Hexosamine

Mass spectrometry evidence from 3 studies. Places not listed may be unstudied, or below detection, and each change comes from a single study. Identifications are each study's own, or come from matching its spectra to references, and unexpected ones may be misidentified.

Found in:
• monocytes (Homo sapiens)  1 study
• liver (Mus musculus)  1 study
• cultured cells (Staphylococcus aureus)  1 study